3-Carboxy-4-methyl-5-pentyl-2-furanpropanoic acid

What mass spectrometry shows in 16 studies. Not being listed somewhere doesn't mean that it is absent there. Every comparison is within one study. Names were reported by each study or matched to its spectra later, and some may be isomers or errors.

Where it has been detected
- blood plasma (Homo sapiens)  8 studies
- blood serum (Homo sapiens)  6 studies
- vitreous humor (Homo sapiens)  1 study

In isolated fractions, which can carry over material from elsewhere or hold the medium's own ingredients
- urine, extracellular vesicles (Homo sapiens)  1 study